Title: Negative-mode metabolite levels across 20 days of Huang Suan fermentation

Huang Suan is a Guizhou fermented vegetable made from young rapeseed pods and Allium chrysanthum, with baijiu added. It ferments spontaneously at 20 °C and becomes dominated by lactic acid bacteria such as Latilactobacillus sakei and Lactiplantibacillus plantarum. Separate bottles were sampled destructively at days 0, 5, 10, 15 and 20 and profiled by untargeted reversed-phase LC-MS in negative ion mode.

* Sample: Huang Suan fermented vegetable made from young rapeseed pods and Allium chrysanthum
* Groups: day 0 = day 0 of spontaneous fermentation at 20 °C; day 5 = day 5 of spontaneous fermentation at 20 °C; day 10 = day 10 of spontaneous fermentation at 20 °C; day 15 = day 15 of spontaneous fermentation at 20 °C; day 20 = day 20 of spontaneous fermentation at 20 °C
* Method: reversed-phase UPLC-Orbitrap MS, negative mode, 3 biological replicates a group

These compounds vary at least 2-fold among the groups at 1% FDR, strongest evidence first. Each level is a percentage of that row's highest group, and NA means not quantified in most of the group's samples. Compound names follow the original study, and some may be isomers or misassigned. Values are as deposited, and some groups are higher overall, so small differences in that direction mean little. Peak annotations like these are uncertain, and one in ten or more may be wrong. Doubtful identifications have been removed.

metabolite	day 0	day 5	day 10	day 15	day 20
Indolelactic acid	<1	48	99	81	100
2-Hydroxyisocaproic acid	<1	53	99	85	100
4-Methoxyglucobrassicin	100	26	9	3	1
Glucobrassicin	100	<1	<1	<1	<1
Isoquercitrin	100	12	4	6	2
Mannitol	1	70	100	86	81
Astragalin	100	12	5	6	2
Gluconapin	100	<1	<1	<1	<1
9-HODE	4	69	95	84	100
Gluconic acid	100	4	4	5	4
Tryptophan	63	100	7	14	4
Neoglucobrassicin	100	1	<1	<1	4
Coumaroyl hexoside	100	3	<1	<1	<1
2-Oxoglutaric acid	100	3	1	1	2
LPE 18:1	100	9	8	8	6
Citric acid	100	10	1	1	<1
Malic acid	100	<1	1	1	1
Caffeic acid	100	46	7	11	26
Citrulline	6	79	100	94	99
LPE 18:2	100	14	17	19	7
Syringic acid	9	100	90	80	82
Quinic acid	5	100	97	21	18
gamma-Glutamyl-S-allylcysteine	100	19	17	20	14
Feruloyl hexoside	100	18	11	4	4
Dehydroascorbic acid	5	100	85	95	92
Pyruvic acid	100	9	8	7	7
Isorhamnetin	7	71	87	92	100
LPC 18:2	100	32	47	61	18
LPC 18:1	100	31	39	46	24
LPE 16:0	100	33	32	33	21
Glyceric acid	100	15	18	19	21
Ala-Ile	100	33	28	59	51
LPE 18:3	26	31	60	71	100
Abscisic acid	28	96	99	92	100
Glucose	94	100	30	40	40
9-HOTrE	45	100	37	30	34
Phe-Phe	34	63	60	100	100
Phe-Val	40	86	70	100	93
Uridine	100	32	19	31	34
gamma-Glu-Phe	22	100	32	92	77
Phenylalanine	29	76	100	97	95
Threonine	33	100	71	68	66
Lactic acid	43	17	66	100	100
Xanthine	26	100	70	94	96
4-Acetamidobutanoic acid	39	100	89	81	74
Asn-Leu	100	36	28	30	26

Glucosinolates (glucobrassicin, gluconapin, neoglucobrassicin), flavonol glucosides and the organic acids malic, citric and 2-oxoglutaric acid peak at day 0 and drop sharply by day 5. Over the same period, hydroxy acids that lactic acid bacteria make from amino acids (indolelactic and 2-hydroxyisocaproic acid) rise, and so do mannitol and the flavonol aglycone isorhamnetin. Most of the shift happens within the first five days, and the later time points resemble one another.